Metabolites of primed human H9 embryonic stem cells (control shRNA), negative-mode LC-MS

Human H9 embryonic stem cells were kept in the primed pluripotent state in mTeSR1 medium on Matrigel, without feeders. They carried a lentiviral pLKO.1 vector expressing a scrambled shRNA, serving as the control for a PRODH knockdown. Metabolites were extracted and surveyed by untargeted reversed-phase LC-MS in negative ion mode, with names assigned by mass and fragment matching.

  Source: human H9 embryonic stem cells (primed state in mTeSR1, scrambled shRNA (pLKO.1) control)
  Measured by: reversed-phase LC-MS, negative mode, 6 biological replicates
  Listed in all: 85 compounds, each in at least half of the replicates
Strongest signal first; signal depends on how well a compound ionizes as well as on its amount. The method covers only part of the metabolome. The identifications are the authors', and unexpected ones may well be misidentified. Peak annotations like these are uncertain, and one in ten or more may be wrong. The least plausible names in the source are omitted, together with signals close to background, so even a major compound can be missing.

| Rank | Molecule |
| --- | --- |
| 1 | Lactic acid |
| 2 | Phosphate |
| 3 | Glutamic acid |
| 4 | LPE 20:3 |
| 5 | LPE 18:1 |
| 6 | Inosine |
| 7 | Pyroglutamic acid |
| 8 | Glutamine |
| 9 | PG 18:1_18:1 |
| 10 | Hypoxanthine |
| 11 | 3-Methyl-2-oxovaleric acid |
| 12 | Mannose 6-phosphate |
| 13 | PG 16:0_18:1 |
| 14 | Malic acid |
| 15 | N-Acetylmethionine |
| 16 | Histidine |
| 17 | LPE 18:0 |
| 18 | LPE 16:0 |
| 19 | Glucose 1-phosphate |
| 20 | Pantothenic acid |
| 21 | PI 18:0_20:4 |
| 22 | Glycerophosphoglycerol |
| 23 | Phenylalanine |
| 24 | AMP |
| 25 | GMP |
| 26 | Glutathione |
| 27 | LPE P-16:0 |
| 28 | N-Acetylaspartylglutamic acid |
| 29 | Arginine |
| 30 | 2-Phosphoglyceric acid |
| 31 | Aspartic acid |
| 32 | N-Acetylalanine |
| 33 | Guanosine |
| 34 | LPE 20:4 |
| 35 | UDP-glucose |
| 36 | N-Acetylneuraminic acid |
| 37 | N-Acetylaspartic acid |
| 38 | Ornithine |
| 39 | PE O-16:0_22:4 |
| 40 | LPS 18:1 |
| 41 | LPE P-18:1 |
| 42 | LPE 18:2 |
| 43 | UDP-N-acetylglucosamine |
| 44 | LPE 22:4 |
| 45 | Suberic acid |
| 46 | Pyruvic acid |
| 47 | Tridecanoylglycine |
| 48 | Ser-Ser |
| 49 | Alanine |
| 50 | IMP |
| 51 | Methionine |
| 52 | UDP-glucuronic acid |
| 53 | Fumaric acid |
| 54 | N6-Acetyllysine |
| 55 | PS 18:1_18:1 |
| 56 | 4'-Phosphopantothenic acid |
| 57 | PS 18:0_18:1 |
| 58 | LPE 22:5 |
| 59 | Ribono-1,4-lactone |
| 60 | N2-Acetylornithine |
| 61 | Cytidine |
| 62 | LPS 16:0 |
| 63 | 4-Hydroxyphenylpyruvic acid |
| 64 | PE O-16:0_18:2 |
| 65 | Palmitic acid |
| 66 | Thymidine |
| 67 | Cystine |
| 68 | Lysine |
| 69 | Leu-Phe |
| 70 | Threonic acid |
| 71 | Undecanoic acid |
| 72 | FAD |
| 73 | CAR 6:0 |
| 74 | Pantetheine 4'-phosphate |
| 75 | PE 18:0_20:2 |
| 76 | Tyr-Val |
| 77 | Thr-Tyr |
| 78 | 1-Methylguanosine |
| 79 | ADP-ribose |
| 80 | Phosphoethanolamine |
| 81 | 5'-Methylthioadenosine |
| 82 | LPE 22:6 |
| 83 | CAR 18:2 |
| 84 | 5-Methyltetrahydrofolic acid |
| 85 | Biotin |

Lactic acid leads the list, consistent with the strongly glycolytic metabolism of primed stem cells, followed by phosphate, glutamate, glutamine and purine breakdown products such as inosine and hypoxanthine. Lysophosphatidylethanolamines and phosphatidylglycerols are prominent among the lipids detected in this mode. Intensities from untargeted LC-MS depend on ionization efficiency, so ranks across different compounds are only a rough guide to amount. The six replicates are separate cultures of one cell line, not cells from different individuals.